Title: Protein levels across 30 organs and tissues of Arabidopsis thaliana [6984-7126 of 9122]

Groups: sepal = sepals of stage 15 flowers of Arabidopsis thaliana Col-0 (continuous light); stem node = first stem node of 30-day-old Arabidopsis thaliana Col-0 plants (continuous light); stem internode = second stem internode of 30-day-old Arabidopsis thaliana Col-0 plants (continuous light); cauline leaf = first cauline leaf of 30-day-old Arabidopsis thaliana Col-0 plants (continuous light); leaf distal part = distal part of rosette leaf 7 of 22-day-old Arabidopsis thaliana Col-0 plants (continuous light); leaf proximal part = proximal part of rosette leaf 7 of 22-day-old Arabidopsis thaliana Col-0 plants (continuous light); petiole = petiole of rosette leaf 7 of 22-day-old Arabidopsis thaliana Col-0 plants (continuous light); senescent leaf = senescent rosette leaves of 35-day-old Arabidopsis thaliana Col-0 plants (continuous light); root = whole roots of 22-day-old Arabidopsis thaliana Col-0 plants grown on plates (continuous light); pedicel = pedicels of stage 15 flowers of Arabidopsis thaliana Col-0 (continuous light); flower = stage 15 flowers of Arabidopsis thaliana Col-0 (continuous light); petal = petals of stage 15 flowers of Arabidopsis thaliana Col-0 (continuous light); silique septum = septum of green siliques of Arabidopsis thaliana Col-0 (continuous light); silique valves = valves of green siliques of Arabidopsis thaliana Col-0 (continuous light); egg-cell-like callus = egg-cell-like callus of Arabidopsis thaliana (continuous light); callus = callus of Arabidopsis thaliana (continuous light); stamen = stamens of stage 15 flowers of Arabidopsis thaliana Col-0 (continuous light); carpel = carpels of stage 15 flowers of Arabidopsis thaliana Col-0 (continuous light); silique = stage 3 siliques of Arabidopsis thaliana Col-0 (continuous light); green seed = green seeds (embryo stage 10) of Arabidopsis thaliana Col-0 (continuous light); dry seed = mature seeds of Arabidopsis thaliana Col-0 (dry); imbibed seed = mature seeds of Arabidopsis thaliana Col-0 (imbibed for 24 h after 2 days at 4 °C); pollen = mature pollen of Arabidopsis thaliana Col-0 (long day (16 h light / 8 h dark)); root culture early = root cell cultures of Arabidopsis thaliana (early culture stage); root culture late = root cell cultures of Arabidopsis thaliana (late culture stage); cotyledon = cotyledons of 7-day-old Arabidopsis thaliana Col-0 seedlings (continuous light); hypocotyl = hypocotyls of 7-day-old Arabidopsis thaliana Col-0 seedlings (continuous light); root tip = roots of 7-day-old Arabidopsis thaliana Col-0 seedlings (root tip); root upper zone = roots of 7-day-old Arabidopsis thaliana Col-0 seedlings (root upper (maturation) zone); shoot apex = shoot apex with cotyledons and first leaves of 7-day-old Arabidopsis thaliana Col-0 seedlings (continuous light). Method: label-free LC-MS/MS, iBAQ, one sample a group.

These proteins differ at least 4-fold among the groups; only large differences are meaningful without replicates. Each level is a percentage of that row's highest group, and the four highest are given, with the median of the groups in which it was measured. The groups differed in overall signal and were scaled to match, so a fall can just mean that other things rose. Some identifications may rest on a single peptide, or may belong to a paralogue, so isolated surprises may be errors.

- At5g50170, C2 and GRAM domain-containing protein At5g50170 — imbibed seed (100), dry seed (69), pollen (9), green seed (8), median of 30 (1)
- At2g34300, Probable methyltransferase PMT25 — root tip (100), egg-cell-like callus (76), root culture early (69), root upper zone (60), median of 30 (36)
- THG1, tRNA(His) guanylyltransferase 1 — dry seed (100), shoot apex (29), silique valves (27), sepal (25), median of 30 (8)
- AT5G42830 — callus (100), root culture late (82), root culture early (47), egg-cell-like callus (24), median of 27 (4)
- At4g28100, Uncharacterized GPI-anchored protein At4g28100 — stem internode (100), leaf proximal part (81), imbibed seed (79), dry seed (69), median of 30 (19)
- At1g51540, At1g51540 — pollen (100), root culture late (77), root culture early (75), stamen (28), median of 30 (15)
- PCMP-E70, Pentatricopeptide repeat-containing protein At1g09190 — silique septum (100), root culture early (6), pollen (5), egg-cell-like callus (4), median of 17 (<1)
- CPK21, Calcium-dependent protein kinase 21 — root (100), sepal (93), cauline leaf (92), hypocotyl (89), median of 30 (66)
- EXO70A1, Exocyst complex component EXO70A1 — dry seed (100), silique septum (87), stem internode (82), imbibed seed (81), median of 30 (55)
- At1g53430, Probable LRR receptor-like serine/threonine-protein kinase At1g53430 — cauline leaf (100), senescent leaf (96), leaf proximal part (92), hypocotyl (84), median of 30 (28)
- At2g04410, RPM1-interacting protein 4 (RIN4) family protein — stem internode (100), pedicel (52), flower (49), sepal (46), median of 27 (22)
- At1g19240, T29M8.11 — egg-cell-like callus (100), pollen (48), root tip (35), imbibed seed (33), median of 30 (20)
- At2g05790, glucan endo-1,3-beta-D-glucosidase — root culture late (100), silique (81), carpel (80), green seed (58), median of 30 (18)
- At5g56140, KH domain-containing protein At5g56140 — imbibed seed (100), dry seed (80), senescent leaf (33), green seed (25), median of 29 (14)
- PROT1, Proline transporter 1 — stem internode (100), hypocotyl (42), stamen (33), pollen (29), median of 29 (10)
- At1g21090, (thale cress) hypothetical protein — callus (100), carpel (92), petal (62), egg-cell-like callus (53), median of 29 (20)
- BAG1, BAG family molecular chaperone regulator 8, chloroplastic — root culture late (100), callus (89), root culture early (59), senescent leaf (53), median of 30 (31)
- PAP7, Purple acid phosphatase 7 — pollen (100), root upper zone (60), root (52), root tip (36), median of 28 (6)
- At4g15520, tRNA/rRNA methyltransferase SpoU type domain-containing protein — egg-cell-like callus (100), shoot apex (70), root upper zone (65), root culture early (64), median of 30 (29)
- At5g42470, BRISC and BRCA1-A complex member 2 — egg-cell-like callus (100), green seed (81), dry seed (74), cauline leaf (70), median of 30 (50)
- AT5G43460 — pollen (100), dry seed (79), root culture early (63), egg-cell-like callus (52), median of 26 (21)
- PUX13, Plant UBX domain-containing protein 13 — pollen (100), root culture early (74), egg-cell-like callus (68), root tip (39), median of 30 (23)
- At1g32160, At1g32160/F3C3_6 — leaf distal part (100), cotyledon (94), leaf proximal part (92), sepal (73), median of 30 (16)
- SQS1, Squalene synthase 1 — pollen (100), sepal (76), stamen (58), root tip (51), median of 30 (30)
- At5g42895, ECA1 gametogenesis related family protein — carpel (100), silique (36), silique septum (33), flower (31), median of 12 (2)
- RBR1, Retinoblastoma-related protein 1 — root culture early (100), egg-cell-like callus (73), root culture late (52), callus (44), median of 30 (13)
- At3g51980, Nucleotide exchange factor Fes1 domain-containing protein — egg-cell-like callus (100), callus (67), root upper zone (55), carpel (51), median of 30 (27)
- LOG2, Probable E3 ubiquitin-protein ligase LOG2 — pollen (100), dry seed (57), petal (48), stamen (44), median of 30 (20)
- At3g01328, ECA1-like gametogenesis related family protein — pollen (100), stamen (27), silique (9), flower (8), median of 15 (3)
- At4g32285, Probable clathrin assembly protein At4g32285 — stem node (100), imbibed seed (93), green seed (83), stem internode (81), median of 30 (51)
- CYP71A16, Cytochrome P450 71A16 — root tip (100), root (36), root upper zone (26), callus (7), median of 26 (<1)
- At1g03400, 1-aminocyclopropane-1-carboxylate oxidase homolog 4 — leaf proximal part (100), cauline leaf (89), leaf distal part (84), cotyledon (49), median of 29 (4)
- At2g18193, AAA-ATPase At2g18193 — root culture early (100), egg-cell-like callus (95), root culture late (23), callus (20), median of 27 (2)
- At1g09290, Uncharacterized protein At1g09290 — egg-cell-like callus (100), root culture late (92), root culture early (78), carpel (36), median of 30 (12)
- At5g64680, Mediator-associated protein 2 — root culture early (100), callus (89), root culture late (86), egg-cell-like callus (45), median of 30 (12)
- EXA1, Protein ESSENTIAL FOR POTEXVIRUS ACCUMULATION 1 — root culture early (100), pollen (84), root tip (69), imbibed seed (62), median of 30 (32)
- ABCG32, ABC transporter G family member 32 — petal (100), stamen (53), silique (50), carpel (42), median of 30 (11)
- SCPL40, Serine carboxypeptidase-like 40 — petal (100), stamen (92), pedicel (48), root tip (25), median of 27 (6)
- At1g10850, Receptor-kinase isolog — dry seed (100), petal (87), imbibed seed (83), stamen (48), median of 30 (14)
- At5g67460, glucan endo-1,3-beta-D-glucosidase — pollen (100), imbibed seed (85), carpel (19), silique (11), median of 22 (2)
- SEP1, Developmental protein SEPALLATA 1 — carpel (100), silique (89), silique septum (83), sepal (64), median of 25 (3)
- At3g02710, ARM repeat superfamily protein — egg-cell-like callus (100), root culture late (92), dry seed (41), silique (41), median of 30 (23)
- PERK6, Putative proline-rich receptor-like protein kinase PERK6 — pollen (100), stamen (31), leaf proximal part (31), petiole (21), median of 23 (1)
- At5g56900, Zinc finger CCCH domain-containing protein 64 — root culture late (100), callus (88), egg-cell-like callus (71), root culture early (66), median of 30 (41)
- At5g53330, (thale cress) hypothetical protein — dry seed (100), pollen (87), imbibed seed (67), root culture late (53), median of 30 (23)
- DTX34, Protein DETOXIFICATION 34 — pollen (100), stamen (11), flower (2), sepal (2), median of 14 (<1)
- At3g57790, Pectin lyase-like superfamily protein — silique valves (100), silique septum (84), senescent leaf (75), stem node (53), median of 30 (28)
- At5g55050, GDSL esterase/lipase At5g55050 — dry seed (100), imbibed seed (61), callus (47), senescent leaf (44), median of 30 (17)
- At5g03700, PAN domain-containing protein At5g03700 — root (100), root upper zone (68), callus (49), senescent leaf (45), median of 27 (4)
- BCHC2, BEACH domain-containing protein C2 — pollen (100), stem internode (75), stem node (73), stamen (55), median of 30 (37)
- TCP8, Transcription factor TCP8 — root culture early (100), root culture late (67), callus (43), egg-cell-like callus (42), median of 29 (23)
- CYP712A1 — root (100), root upper zone (12), root culture early (3), leaf proximal part (2), median of 28 (<1)
- SAP11, Zinc finger AN1 and C2H2 domain-containing stress-associated protein 11 — leaf distal part (100), leaf proximal part (52), stamen (35), sepal (30), median of 30 (15)
- GALT6, Hydroxyproline O-galactosyltransferase GALT6 — leaf proximal part (100), cotyledon (47), cauline leaf (42), shoot apex (41), median of 29 (10)
- UCH1, Ubiquitin carboxyl-terminal hydrolase — silique septum (100), root culture late (29), egg-cell-like callus (28), root tip (23), median of 30 (8)
- AT3G56750 — pollen (100), green seed (68), silique (56), carpel (53), median of 30 (24)
- FSD3, Superoxide dismutase [Fe] 3, chloroplastic — pedicel (100), sepal (78), cauline leaf (72), shoot apex (67), median of 30 (21)
- PHT1-6, Probable inorganic phosphate transporter 1-6 — pollen (100), stamen (26), silique valves (19), egg-cell-like callus (11), median of 25 (4)
- NADKC, Calmodulin calcium-dependent NAD kinase — egg-cell-like callus (100), hypocotyl (86), root culture late (70), root (48), median of 29 (6)
- ATXR2, Histone-lysine N-methyltransferase ATXR2 — root culture late (100), root culture early (99), egg-cell-like callus (60), cotyledon (54), median of 30 (22)
- At3g55590, Probable mannose-1-phosphate guanylyltransferase 2 — pollen (100), stamen (18), petiole (13), pedicel (5), median of 17 (<1)
- At3g54680, AT3g54680/T5N23_40 — pollen (100), dry seed (38), root culture late (19), stamen (16), median of 29 (5)
- DTX40, Protein DETOXIFICATION 40 — root culture early (100), egg-cell-like callus (67), silique valves (64), dry seed (45), median of 30 (12)
- At3g50910, Netrin receptor DCC — shoot apex (100), pollen (13), root tip (7), root culture early (6), median of 29 (3)
- BSK2, Serine/threonine-protein kinase BSK2 — pedicel (100), stem internode (93), sepal (78), egg-cell-like callus (77), median of 30 (48)
- At1g67420, Zn-dependent exopeptidases superfamily protein — egg-cell-like callus (100), pollen (70), green seed (22), imbibed seed (17), median of 30 (4)
- WEL2, Protein WEAK CHLOROPLAST MOVEMENT UNDER BLUE LIGHT-like 2 — pollen (100), stamen (6), cotyledon (2), flower (2), median of 21 (<1)
- UGT76C4, UDP-glycosyltransferase 76C4 — callus (100), root upper zone (30), root tip (16), root (12), median of 21 (2)
- At3g07170, AT3G07170 protein — egg-cell-like callus (100), green seed (64), silique (61), flower (52), median of 30 (24)
- At5g05020, Pollen Ole e 1 allergen and extensin family protein — green seed (100), imbibed seed (96), dry seed (22), silique septum (11), median of 9 (8)
- RABA1I, Ras-related protein RABA1i — pollen (100), stamen (11), petal (1), flower (1), median of 9 (<1)
- At5g59730, Exocyst subunit Exo70 family protein — stem node (100), stem internode (86), silique valves (86), cauline leaf (84), median of 30 (40)
- SRX, Sulfiredoxin, chloroplastic/mitochondrial — imbibed seed (100), pedicel (85), stem internode (61), senescent leaf (57), median of 30 (22)
- AL1, PHD finger protein ALFIN-LIKE 1 — root culture late (100), root culture early (94), egg-cell-like callus (86), stem node (74), median of 30 (42)
- At5g14150, DUF642 domain-containing protein — stamen (100), root tip (87), root upper zone (63), root (60), median of 23 (7)
- At3g48380, Probable Ufm1-specific protease — imbibed seed (100), pollen (96), green seed (84), dry seed (68), median of 30 (35)
- ATG18A, Autophagy-related protein 18a — silique valves (100), dry seed (85), senescent leaf (84), imbibed seed (77), median of 30 (38)
- At3g09550, Ankyrin repeat family protein — pollen (100), stamen (12), flower (2), silique valves (2), median of 29 (1)
- LARP1B, La-related protein 1B — green seed (100), root upper zone (56), root culture early (48), pollen (42), median of 30 (12)
- PUX7, Plant UBX domain-containing protein 7 — egg-cell-like callus (100), root culture early (88), green seed (76), root culture late (68), median of 30 (38)
- At1g15410, Uncharacterized protein At1g15410 — senescent leaf (100), cotyledon (53), cauline leaf (33), shoot apex (30), median of 30 (8)
- At3g13990, GBF-interacting protein 1 N-terminal domain-containing protein — root culture early (100), egg-cell-like callus (55), root culture late (40), carpel (21), median of 30 (11)
- WBC30, Putative white-brown complex homolog protein 30 — pollen (100), stamen (32), pedicel (10), hypocotyl (6), median of 23 (<1)
- At1g06960, U2 small nuclear ribonucleoprotein B'' 2 — carpel (100), dry seed (95), root culture late (74), root culture early (54), median of 30 (26)
- UGT73C3, UDP-glycosyltransferase 73C3 — imbibed seed (100), dry seed (83), sepal (19), senescent leaf (19), median of 27 (<1)
- KPHMT1, 3-methyl-2-oxobutanoate hydroxymethyltransferase 1, mitochondrial — cauline leaf (100), green seed (91), dry seed (84), silique septum (80), median of 30 (39)
- At4g32680, Transmembrane protein — green seed (100), imbibed seed (99), dry seed (96), leaf distal part (72), median of 30 (23)
- APC1, Calcium-dependent mitochondrial ATP-magnesium/phosphate carrier protein 1 — cauline leaf (100), sepal (86), silique valves (84), senescent leaf (63), median of 30 (34)
- At3g52640/At3g52650, Nicastrin — imbibed seed (100), pollen (89), dry seed (85), green seed (79), median of 30 (33)
- At5g61330, Uncharacterized protein — root culture early (100), root culture late (40), callus (33), egg-cell-like callus (32), median of 29 (6)
- At3g02420, AT3g02420/F16B3_5 — dry seed (100), silique septum (100), root culture late (92), root tip (88), median of 30 (33)
- At1g65250, Probable inactive receptor-like protein kinase At1g65250 — dry seed (100), senescent leaf (5), cotyledon (1), petal (1), median of 20 (<1)
- ICR3, Interactor of constitutive active ROPs 3 — carpel (100), green seed (70), silique (60), shoot apex (58), median of 30 (9)
- ARL8B, ADP-ribosylation factor-like protein 8b — leaf distal part (100), silique valves (96), leaf proximal part (89), senescent leaf (87), median of 30 (55)
- AXL1, NEDD8-activating enzyme E1 regulatory subunit AXL — root culture early (100), egg-cell-like callus (68), pollen (59), imbibed seed (56), median of 30 (32)
- At3g21215, RRM domain-containing protein — root culture early (100), root culture late (83), petiole (81), egg-cell-like callus (78), median of 30 (47)
- PTI11, PTI1-like tyrosine-protein kinase 1 — stem internode (100), silique valves (92), stem node (90), cauline leaf (85), median of 30 (54)
- At1g72690, At1g72690 — imbibed seed (100), stem internode (58), silique valves (56), stem node (55), median of 28 (34)
- TMN5, Transmembrane 9 superfamily member 5 — imbibed seed (100), pedicel (28), pollen (26), senescent leaf (23), median of 30 (8)
- AT5G47950 — root upper zone (100), egg-cell-like callus (59), root tip (58), leaf distal part (51), median of 26 (6)
- RRP6L2, Protein RRP6-like 2 — root culture early (100), root culture late (72), root upper zone (57), carpel (53), median of 30 (20)
- RRP45B, Exosome complex component RRP45B — root culture early (100), root culture late (66), egg-cell-like callus (60), callus (44), median of 30 (19)
- ARD4, Acireductone dioxygenase 4 — root culture late (100), sepal (98), cauline leaf (72), cotyledon (65), median of 30 (25)
- At1g26300, BSD domain-containing protein — pollen (100), stem node (79), stem internode (73), silique septum (55), median of 30 (33)
- At3g22210, At3g22210 — cauline leaf (100), shoot apex (45), leaf distal part (28), petiole (26), median of 17 (15)
- At1g04830, Ypt/Rab-GAP domain of gyp1p superfamily protein — dry seed (100), imbibed seed (86), green seed (39), pollen (14), median of 30 (7)
- AHL6, AT-hook motif nuclear-localized protein 6 — root culture late (100), root upper zone (96), callus (91), root culture early (72), median of 22 (6)
- At2g20390, Cytochrome oxidase complex assembly protein — root culture early (100), senescent leaf (72), pollen (65), root upper zone (60), median of 30 (26)
- At5g11760, (thale cress) hypothetical protein — root culture early (100), root culture late (56), pollen (21), root tip (19), median of 28 (3)
- AT5G45500 — root tip (100), root culture late (73), callus (68), root (64), median of 28 (11)
- At3g25680, SLH domain protein — cotyledon (100), imbibed seed (78), cauline leaf (68), leaf proximal part (51), median of 30 (33)
- POX1, Proline dehydrogenase 1, mitochondrial — green seed (100), silique (50), root tip (36), root upper zone (27), median of 30 (6)
- AAAS, Aladin — root culture late (100), root culture early (97), egg-cell-like callus (87), callus (67), median of 30 (30)
- PLA1, Phospholipase A I — pollen (100), stamen (30), root culture early (22), cotyledon (18), median of 30 (8)
- RS31, Serine/arginine-rich splicing factor RS31 — dry seed (100), root culture early (99), root culture late (99), egg-cell-like callus (96), median of 30 (37)
- At1g72090, Threonylcarbamoyladenosine tRNA methylthiotransferase — root culture early (100), root culture late (41), egg-cell-like callus (35), root upper zone (27), median of 30 (8)
- At2g01755, DUF7734 domain-containing protein — cotyledon (100), cauline leaf (60), shoot apex (55), leaf distal part (54), median of 28 (13)
- At4g37190, Protein misato homolog 1 — egg-cell-like callus (100), root upper zone (80), callus (70), root culture early (70), median of 30 (40)
- At1g55630, Pentatricopeptide repeat-containing protein At1g55630 — root culture late (100), carpel (99), hypocotyl (26), imbibed seed (21), median of 22 (3)
- NF-YB11, DNA polymerase II subunit B4 — root culture early (100), root culture late (64), carpel (62), egg-cell-like callus (54), median of 30 (17)
- CYP702A6 — imbibed seed (100), dry seed (93), green seed (44), pollen (10), median of 30 (<1)
- AT3G58110 — egg-cell-like callus (100), callus (62), carpel (56), root culture late (47), median of 30 (20)
- At3g62040, Haloacid dehalogenase-like hydrolase (HAD) superfamily protein — root tip (100), root upper zone (45), root (37), hypocotyl (6), median of 18 (<1)
- At4g04180, P-loop containing nucleoside triphosphate hydrolases superfamily protein — root culture late (100), root culture early (62), callus (48), egg-cell-like callus (45), median of 30 (15)
- HSP90-4, Heat shock protein 90-4 — egg-cell-like callus (100), shoot apex (89), root culture early (85), root tip (82), median of 30 (43)
- CYP71B13, Cytochrome P450 71B13 — silique valves (100), silique septum (78), senescent leaf (20), cauline leaf (16), median of 24 (4)
- At4g36390, CDK5RAP1-like protein — cotyledon (100), shoot apex (97), leaf distal part (64), imbibed seed (56), median of 30 (7)
- UGT86A1, UDP-glycosyltransferase 86A1 — senescent leaf (100), cauline leaf (46), sepal (40), stem node (33), median of 27 (4)
- UBP7, Ubiquitin carboxyl-terminal hydrolase 7 — root culture early (100), root culture late (48), callus (28), pollen (20), median of 30 (6)
- At4g36440, G-protein coupled receptor — imbibed seed (100), silique valves (97), senescent leaf (74), stem internode (72), median of 30 (41)
- CM1, Chorismate mutase 1, chloroplastic — root culture late (100), egg-cell-like callus (43), silique septum (40), stem node (36), median of 30 (17)
- IREH1, Probable serine/threonine protein kinase IREH1 — root culture early (100), root culture late (90), root upper zone (27), egg-cell-like callus (24), median of 30 (18)
- At3g54570, (thale cress) hypothetical protein — cauline leaf (100), petiole (46), sepal (30), silique valves (29), median of 29 (7)
- ERDJ2B, DnaJ protein ERDJ2B — green seed (100), pollen (92), stamen (79), leaf distal part (70), median of 30 (46)
- At3g47000, Glycosyl hydrolase family protein — silique valves (100), stem node (96), hypocotyl (92), leaf distal part (89), median of 30 (45)
- RBL15, Rhomboid-like protein 15 — green seed (100), imbibed seed (97), stem internode (48), silique septum (47), median of 30 (18)
- At3g61750, Cytochrome b561 and DOMON domain-containing protein At3g61750 — stem internode (100), stem node (81), hypocotyl (13), pedicel (13), median of 24 (3)
- At2g28360, SIT4 phosphatase-associated family protein — pollen (100), root tip (50), root upper zone (49), root (40), median of 30 (15)
- MEMB11, Membrin-11 — pollen (100), egg-cell-like callus (73), root culture late (63), imbibed seed (57), median of 30 (23)
- DPMS1, Dolichol-phosphate mannosyltransferase subunit 1 — pollen (100), imbibed seed (96), stamen (81), root tip (63), median of 30 (27)
- RPA1A, Replication protein A 70 kDa DNA-binding subunit A — root culture late (100), root culture early (80), egg-cell-like callus (79), callus (59), median of 30 (13)
- NRPB9A, DNA-directed RNA polymerases II, IV and V subunit 9A — root culture early (100), egg-cell-like callus (85), carpel (68), silique (62), median of 29 (16)
- At1g43666, Bifunctional inhibitor/plant lipid transfer protein/seed storage helical domain-containing protein — green seed (100), silique septum (28), root (5), sepal (5), median of 7 (5)